Reynoutrin

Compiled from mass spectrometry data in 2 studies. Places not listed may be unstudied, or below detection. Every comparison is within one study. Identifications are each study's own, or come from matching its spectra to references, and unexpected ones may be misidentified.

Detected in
  flower bud (Malus domestica) — 1 study
  callus (Rhododendron bailiense) — 1 study

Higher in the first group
  light (14 h light/10 h dark, 40 days) vs continuous darkness, in seedling-derived callus of Rhododendron bailiense: 3.3-fold (n=6)